**Fecal metabolites of 12-day-old Ross 308 broiler chickens, LC-HRMS positive mode**

Ross 308 broiler chicks that were placed in the rearing facility directly after hatching were sampled at 12 days of age by collecting their excreta individually. They form the control group of a study on the lasting metabolic traces of a stressful, delayed placement on the first day of life. Bird excreta combine feces and urine. Freeze-dried material was profiled by reverse-phase LC-HRMS in positive ionisation mode, with identities confirmed against authentic standards.

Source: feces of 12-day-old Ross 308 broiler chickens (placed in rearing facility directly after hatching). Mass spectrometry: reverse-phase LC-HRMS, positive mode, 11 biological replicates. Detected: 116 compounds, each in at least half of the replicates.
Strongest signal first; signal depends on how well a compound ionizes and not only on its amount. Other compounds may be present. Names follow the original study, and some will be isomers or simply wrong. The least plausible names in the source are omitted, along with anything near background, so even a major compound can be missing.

Molecule,Seen in
Leucine or Isoleucine or Norleucine,11/11
Phenylalanine,11/11
Uric acid,11/11
Trigonelline,11/11
Proline,11/11
Tryptophan,11/11
Glutamic acid,11/11
Arginine,11/11
Betaine,11/11
Tyrosine,11/11
Creatine,11/11
Glutamine,11/11
Guanidoacetic acid,11/11
Threonine,11/11
Valine,11/11
Alanine,11/11
Methionine,11/11
Pyroglutamic acid,11/11
Nicotinic acid,11/11
Histidine,11/11
Creatinine,11/11
"N6,N6,N6-Trimethyllysine",11/11
Pantothenic acid,11/11
Serine,11/11
Oleic acid,11/11
Asparagine,11/11
Aspartic acid,11/11
Lysine,11/11
4-Hydroxyproline,11/11
N-Acetyllysine,11/11
Glycerophosphocholine,11/11
Glycine,11/11
Diaminopimelic acid,11/11
GABA,11/11
Riboflavin,11/11
Citrulline,11/11
Cytosine,11/11
Galactitol,11/11
N-Acetyltryptophan,11/11
4-Guanidinobutanoic acid,11/11
Adenosine,11/11
5-Hydroxyindoleacetic acid,11/11
N-Methylhistidine,11/11
N-Acetylaspartic acid,11/11
Biliverdin,11/11
N-Acetylphenylalanine,11/11
2-Aminoadipic acid,11/11
5-Methylcytosine,11/11
Homovanillic acid,11/11
N-Acetylputrescine,11/11
N-Acetylmethionine,11/11
Allantoin,11/11
4-Hydroxybenzaldehyde,11/11
3-Hydroxyanthranilic acid,11/11
3-Methyladenine,11/11
N-Acetylglutamic acid,11/11
Taurine,11/11
Indole-3-acetic acid,11/11
Deoxycarnitine,11/11
Deoxyadenosine,11/11
Xanthosine,11/11
N-Acetylneuraminic acid,11/11
5'-Methylthioadenosine,11/11
4-Pyridoxic acid,11/11
Xanthurenic acid,11/11
Suberic acid,11/11
4-Hydroxycinnamic acid,11/11
Choline,11/11
Thymine,11/11
Phenylacetic acid,11/11
Hypoxanthine,11/11
Carnitine,11/11
Galactosamine,11/11
Imidazoleacetic acid,11/11
myo-Inositol,11/11
Urocanic acid,11/11
Nicotinamide,11/11
Tryptophol,11/11
Ferulic acid,11/11
Carnosine,11/11
Arabitol,11/11
Ornithine,11/11
Guanosine,11/11
cAMP,11/11
Cystathionine,11/11
Anserine,11/11
Dihydroorotic acid,11/11
Histidinol,11/11
Adipic acid,11/11
Phosphocholine,11/11
Xanthine,11/11
4-Aminobenzoic acid,11/11
Uracil,9/11
2-Hydroxyphenylacetic acid,11/11
MG 14:0,11/11
4-Hydroxyphenylacetic acid,9/11
Inosine,11/11
5-Hydroxylysine,11/11
3-Methylhistamine,11/11
Glucosamine 6-phosphate,11/11
Cytidine,11/11
cGMP,11/11
3-(2-Hydroxyphenyl)propanoic acid,11/11
Indole-3-acetamide,11/11
Putrescine,11/11
Palmitic acid,11/11
Histamine,11/11
Cadaverine,11/11
Myristic acid,11/11
Erythritol,11/11
Cysteic acid,11/11
Thymidine,7/11
Hippuric acid,11/11
Glycerol 3-phosphate,11/11
S-Adenosylmethionine,8/11
NMN,8/11

Free amino acids lead the list, with leucine or isoleucine and phenylalanine at the top and proline, tryptophan and arginine close behind. Uric acid, the end product of nitrogen excretion in birds, ranks third. Biliverdin is detected, in keeping with birds excreting bile pigment largely as biliverdin rather than bilirubin.